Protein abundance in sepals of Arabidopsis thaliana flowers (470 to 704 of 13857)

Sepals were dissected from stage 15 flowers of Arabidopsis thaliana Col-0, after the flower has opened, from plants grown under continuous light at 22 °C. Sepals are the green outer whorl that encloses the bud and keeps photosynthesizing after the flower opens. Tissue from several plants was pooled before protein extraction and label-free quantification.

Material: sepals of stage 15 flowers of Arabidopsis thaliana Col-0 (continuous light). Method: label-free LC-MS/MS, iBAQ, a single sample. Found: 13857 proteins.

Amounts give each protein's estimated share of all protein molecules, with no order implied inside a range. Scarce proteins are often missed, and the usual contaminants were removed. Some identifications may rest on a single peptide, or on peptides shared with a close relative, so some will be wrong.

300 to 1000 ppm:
Symbol,Name
AAC2,"ADP,ATP carrier protein 2, mitochondrial"
AAE3,Oxalate--CoA ligase
ACO1,Aconitate hydratase 1
ACP4,"Acyl carrier protein 4, chloroplastic"
ADG2,"Glucose-1-phosphate adenylyltransferase large subunit 1, chloroplastic"
AGAL2,Alpha-galactosidase 2
AIM1,Peroxisomal fatty acid beta-oxidation multifunctional protein AIM1
AKR2A,Ankyrin repeat domain-containing protein 2A
AKR4C8,Aldo-keto reductase family 4 member C8
ALAAT1,"Alanine aminotransferase 1, mitochondrial"
ALDH10A8,"Aminoaldehyde dehydrogenase ALDH10A8, chloroplastic"
ALDH11A3,NADP-dependent glyceraldehyde-3-phosphate dehydrogenase
ALDH3F1,Aldehyde dehydrogenase family 3 member F1
AOC4,"Allene oxide cyclase 4, chloroplastic"
APX3,L-ascorbate peroxidase 3
ASP2,"Aspartate aminotransferase, cytoplasmic isozyme 1"
ASP3,"Aspartate aminotransferase 3, chloroplastic"
At1g14810,Semialdehyde dehydrogenase family protein
At1g15320,Seed dormancy control protein
AT1G17100,
At1g32220,"Uncharacterized protein At1g32220, chloroplastic"
At1g51650,"ATP synthase subunit epsilon, mitochondrial"
At1g60710,Probable aldo-keto reductase 4
At1g66850,Bifunctional inhibitor/plant lipid transfer protein/seed storage helical domain-containing protein
At1g67280,"Probable lactoylglutathione lyase, chloroplastic"
At1g71500,Uncharacterized protein At1g71500
At1g78830,EP1-like glycoprotein 2
At2g20360,"NADH dehydrogenase [ubiquinone] 1 alpha subcomplex subunit 9, mitochondrial"
At2g21160,Translocon-associated protein subunit alpha
At2g30620,Histone H1.2
At2g32520,Alpha/beta-Hydrolases superfamily protein
At2g44920,"Thylakoid lumenal 15 kDa protein 1, chloroplastic"
At2g45180,At2g45180
AT3G07720,
At3g11780,MD-2-related lipid recognition domain-containing protein / ML domain-containing protein
At3g12390,Nascent polypeptide-associated complex subunit alpha-like protein 1
At3g13390,(thale cress) hypothetical protein
At3g13930,"Dihydrolipoyllysine-residue acetyltransferase component 2 of pyruvate dehydrogenase complex, mitochondrial"
At3g28220,AT3g28220/T19D11_3
At3g28270,UPF0496 protein At3g28270
At3g28830,Uncharacterized protein At3g28830
At3g48140,(thale cress) hypothetical protein
AT3G52500,
At3g54400,Peptidase A1 domain-containing protein
At3g58610,"Ketol-acid reductoisomerase, chloroplastic"
At3g61870,Plant/protein
At3g62820,Pectinesterase inhibitor domain-containing protein
At4g02530,"Thylakoid lumenal 16.5 kDa protein, chloroplastic"
At4g09670,Uncharacterized oxidoreductase At4g09670
AT4G16450,
At4g24130,(thale cress) hypothetical protein
At4g24830,"Argininosuccinate synthase, chloroplastic"
At4g38220,N-acyl-aliphatic-L-amino acid amidohydrolase
At5g01650,Tautomerase/MIF superfamily protein
At5g02940,Putative ion channel POLLUX-like 1
AT5G08060,
At5g08300,"Succinate--CoA ligase [ADP-forming] subunit alpha-1, mitochondrial"
At5g13850,Nascent polypeptide-associated complex subunit alpha-like protein 3
At5g13980,Probable alpha-mannosidase At5g13980
At5g14910,AT5g14910/F2G14_30
At5g20950,Beta-D-glucan exohydrolase-like protein
At5g22580,Stress-response A/B barrel domain-containing protein At5g22580
At5g24490,30S ribosomal protein
At5g28840,"GDP-mannose 3,5-epimerase"
AT5G44020,
AT5G56350,
AT5G62350,
ATOZI1,
ATSEH,
AXS2,UDP-D-apiose/UDP-D-xylose synthase 2
BCB,Blue copper protein
BGAL8,Beta-galactosidase 8
BXL4,Beta-D-xylosidase 4
CAM6,Calmodulin-6
CAT1,Catalase-1
CATHB2,Cathepsin B-like protease 2
CATHB3,Cathepsin B-like protease 3
CBR1,NADH--cytochrome b5 reductase 1
CBR2,NADH-cytochrome b5 reductase-like protein
CDA1,Cytidine deaminase 1
CHC2,Clathrin heavy chain 2
CLH1,Chlorophyllase-1
CLPP4,"ATP-dependent Clp protease proteolytic subunit 4, chloroplastic"
CML13,Probable calcium-binding protein CML13
CML27,Probable calcium-binding protein CML27
CPEFG,"Elongation factor G, chloroplastic"
CPX1,"Coproporphyrinogen-III oxidase 1, chloroplastic"
CURT1B,"Protein CURVATURE THYLAKOID 1B, chloroplastic"
CYCLASE3,Cyclase-like protein 3
CYN,Cyanate hydratase
CYP89A9,Cytochrome P450 89A9
CYS4,Cysteine proteinase inhibitor 4
CYTB5-E,Cytochrome b5 isoform E
CYTC-1,Cytochrome c-1
DAP,"LL-diaminopimelate aminotransferase, chloroplastic"
DHAR3,"Glutathione S-transferase DHAR3, chloroplastic"
DPE2,4-alpha-glucanotransferase DPE2
EBP1,ERBB-3 BINDING PROTEIN 1
ENH1,
ENODL19,Early nodulin-like protein 19
FBA6,"Fructose-bisphosphate aldolase 6, cytosolic"
FER3,"Ferritin-3, chloroplastic"
FKBP15-1,Peptidyl-prolyl cis-trans isomerase FKBP15-1
FKBP16-3,"Peptidyl-prolyl cis-trans isomerase FKBP16-3, chloroplastic"
FOLD2,Bifunctional protein FolD 2
FTRC,"Ferredoxin-thioredoxin reductase catalytic chain, chloroplastic"
GAMMACAL1,"Gamma carbonic anhydrase-like 1, mitochondrial"
GASA1,Gibberellin-regulated protein 1
GGP1,Gamma-glutamyl peptidase 1
GLDP2,"Glycine dehydrogenase (decarboxylating) 2, mitochondrial"
GLN1-1,Glutamine synthetase cytosolic isozyme 1-1
GLY3,"Persulfide dioxygenase ETHE1 homolog, mitochondrial"
GLYK,"D-glycerate 3-kinase, chloroplastic"
GPX2,Probable glutathione peroxidase 2
GRF6,14-3-3-like protein G-BOX factor 14 lambda
GRF7,14-3-3-like protein GF14 nu
GSA2,"Glutamate-1-semialdehyde 2,1-aminomutase 2, chloroplastic"
GSH1,"Glutamate--cysteine ligase, chloroplastic"
HEMC,"Porphobilinogen deaminase, chloroplastic"
HS1,Stress-response A/B barrel domain-containing protein HS1
HSP90-7,Endoplasmin homolog
IAR4,"Pyruvate dehydrogenase E1 component subunit alpha-2, mitochondrial"
ILL4,IAA-amino acid hydrolase ILR1-like 4
KAB1,Probable voltage-gated potassium channel subunit beta
KAT5,"3-ketoacyl-CoA thiolase 5, peroxisomal"
LACS4,Long chain acyl-CoA synthetase 4
LRX4,Leucine-rich repeat extensin-like protein 4
LTP4,Non-specific lipid-transfer protein 4
LTPG1,Non-specific lipid transfer protein GPI-anchored 1
MBP1,Myrosinase-binding protein 1
MOD1,"Enoyl-[acyl-carrier-protein] reductase [NADH], chloroplastic"
MPH1,Protein MAINTENANCE OF PSII UNDER HIGH LIGHT 1
MTHFR1,Methylenetetrahydrofolate reductase (NADH) 1
NADP-ME2,NADP-dependent malic enzyme 2
NDPK3,"Nucleoside diphosphate kinase III, chloroplastic/mitochondrial"
NEET,CDGSH iron-sulfur domain-containing protein NEET
NTF2B,Nuclear transport factor 2B
NTR2,Thioredoxin reductase 2
PAB1,Proteasome subunit alpha type-2-A
PAD1,Proteasome subunit alpha type-7-A
PAE1,Proteasome subunit alpha type-5-A
PAE7,Pectin acetylesterase 7
PAF1,Proteasome subunit alpha type-1-A
PAG1,Proteasome subunit alpha type-3
PAP3,"Probable plastid-lipid-associated protein 3, chloroplastic"
PAP6,"Plastid-lipid-associated protein 6, chloroplastic"
PBF1,Proteasome subunit beta type-1
PDF2.3,Defensin-like protein 1
PGIP2,Polygalacturonase inhibitor 2
PHB3,"Prohibitin-3, mitochondrial"
PIP1.4,Probable aquaporin PIP1-4
PPC2,Phosphoenolpyruvate carboxylase 2
PPDK,"Pyruvate, phosphate dikinase 1, chloroplastic"
PPME1,Pectinesterase PPME1
PREP1,"Presequence protease 1, chloroplastic/mitochondrial"
PSAG,"Photosystem I reaction center subunit V, chloroplastic"
PSBT,"Photosystem II 5 kDa protein, chloroplastic"
PSRP2,Small ribosomal subunit protein cS22
PTAC16,"Protein PLASTID TRANSCRIPTIONALLY ACTIVE 16, chloroplastic"
RABB1C,Ras-related protein RABB1c
RABE1C,Ras-related protein RABE1c
RABG3F,Ras-related protein RABG3f
RABH1B,Ras-related protein RABH1b
RCCR,"Red chlorophyll catabolite reductase, chloroplastic"
RD19A,Cysteine protease RD19A
RD21B,Probable cysteine protease RD21B
RPL10AA,Large ribosomal subunit protein uL1z
RPL12B,Large ribosomal subunit protein uL11y
RPL13AA,Large ribosomal subunit protein uL13z
RPL17B,Large ribosomal subunit protein uL22y
RPL28C,Large ribosomal subunit protein eL28y
RPL31,Large ribosomal subunit protein bL31c
RPL35A,Large ribosomal subunit protein uL29z
RPL3A,Large ribosomal subunit protein uL3c
RPL4,Large ribosomal subunit protein uL4c
RPL5,Large ribosomal subunit protein uL5c
RPL6A,Large ribosomal subunit protein eL6z
RPL8A,Large ribosomal subunit protein uL2z
RPL9,Large ribosomal subunit protein bL9c
rps11,Small ribosomal subunit protein uS11c
RPS17,Small ribosomal subunit protein uS17c
RPS26B,Small ribosomal subunit protein eS26z
RPS27D,Small ribosomal subunit protein eS27w
RPS28C,Small ribosomal subunit protein eS28x
RPS3AB,Small ribosomal subunit protein eS1y
RPS7A,Small ribosomal subunit protein eS7z
rps8,Small ribosomal subunit protein uS8c
RPT6A,26S proteasome regulatory subunit 8 homolog A
SAR1A,Small COPII coat GTPase SAR1A
SCPL20,Serine carboxypeptidase-like 20
SCPL48,Serine carboxypeptidase-like 48
SDH6,"Succinate dehydrogenase subunit 6, mitochondrial"
SDRA,Short-chain dehydrogenase/reductase SDRA
SPDSYN1,Spermidine synthase 1
SPP2,Probable sucrose-phosphatase 2
SSL12,Protein STRICTOSIDINE SYNTHASE-LIKE 12
SUMO1,Small ubiquitin-related modifier 1
TIC55,"Protein TIC 55, chloroplastic"
TIR,Toll/interleukin-1 receptor-like protein
TL17,"Thylakoid lumenal 17.4 kDa protein, chloroplastic"
UAH,Ureidoglycolate hydrolase
UCR1-1,"Cytochrome b-c1 complex subunit Rieske-1, mitochondrial"
UGD2,UDP-glucose 6-dehydrogenase 2
UXS3,UDP-glucuronic acid decarboxylase 3
VHA-a3,V-type proton ATPase subunit a3
VHA-D,V-type proton ATPase subunit D
VHA-H,V-type proton ATPase subunit H
VTE3,"2-methyl-6-phytyl-1,4-hydroquinone methyltransferase, chloroplastic"
YchF1,Obg-like ATPase 1

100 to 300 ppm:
Gene name,Protein name
AGAL1,Alpha-galactosidase 1
AKR2B,Ankyrin repeat domain-containing protein 2B
AMC4,Metacaspase-4
At1g08110,Lactoylglutathione lyase
AT1G51400,
At3g26450,"Major latex protein, putative"
At3g55410,"2-oxoglutarate dehydrogenase, E1 subunit-like protein"
AT4G38810,
At5g06060,Tropinone reductase homolog At5g06060
BSD2,"Protein BUNDLE SHEATH DEFECTIVE 2, chloroplastic"
BXL1,Beta-D-xylosidase 1
ENODL15,Early nodulin-like protein 15
HCF244,"Protein HIGH CHLOROPHYLL FLUORESCENCE PHENOTYPE 244, chloroplastic"
HSP90-5,"Heat shock protein 90-5, chloroplastic"
LPD2,"Dihydrolipoyl dehydrogenase 2, chloroplastic"
LTPG31,Non-specific lipid transfer protein GPI-anchored 31
PBG1,Proteasome subunit beta type-4
PLAT2,PLAT domain-containing protein 2
PP2A4,Serine/threonine-protein phosphatase PP2A-4 catalytic subunit
PSAT1,"Phosphoserine aminotransferase 1, chloroplastic"
RPL21,Large ribosomal subunit protein bL21c
RPL24,Large ribosomal subunit protein uL24c
RPL37AC,Large ribosomal subunit protein eL43y
RPN11,26S proteasome non-ATPase regulatory subunit 14 homolog
RPS30A,Small ribosomal subunit protein eS30z/eS30y/eS30x
UGP2,UTP--glucose-1-phosphate uridylyltransferase 2